**Metabolites detected in rat liver by GC-MS, Lewis and Lewis Polycystic Kidney strains**

Livers were collected from 16-week-old Lewis Polycystic Kidney (LPK) rats and from Lewis controls matched for age and sex. The LPK strain carries a Nek8 mutation and models nephronophthisis, a cystic kidney disease, so the liver here serves as a second organ exposed to the kidney failure. Freeze-dried tissue was extracted with methanol, derivatized, and analysed by untargeted gas chromatography–mass spectrometry, with some identities assigned only from spectral library matches.

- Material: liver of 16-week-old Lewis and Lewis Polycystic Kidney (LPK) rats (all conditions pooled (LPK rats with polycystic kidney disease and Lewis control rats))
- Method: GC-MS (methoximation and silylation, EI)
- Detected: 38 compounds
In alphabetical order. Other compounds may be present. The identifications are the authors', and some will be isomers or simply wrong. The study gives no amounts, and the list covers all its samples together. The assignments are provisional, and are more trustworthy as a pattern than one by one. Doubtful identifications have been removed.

- 3-Hydroxybutyric acid
- Adenosine
- Alanine
- Arachidonic acid
- Aspartic acid
- beta-Alanine
- beta-Sitosterol
- Campesterol
- Cholesterol
- Citric acid
- Cysteine
- Docosahexaenoic acid
- Erythrose
- Fructose
- Gluconic acid
- Glucose
- Glucose 6-phosphate
- Glutamic acid
- Glycine
- Isoleucine
- Lysine
- Malic acid
- myo-Inositol
- Palmitic acid
- Proline
- Ribose
- Serine
- Sorbitol
- Squalene
- Stearic acid
- Succinic acid
- Threonine
- Thymine
- trans-4-Hydroxyproline
- Uracil
- Urea
- Uridine
- Valine

Because livers from both strains were pooled, the list does not show differences between diseased and control animals. The plant sterols beta-sitosterol and campesterol most likely come from the standard chow. Cholesterol, its precursor squalene and the ketone body 3-hydroxybutyric acid were also detected.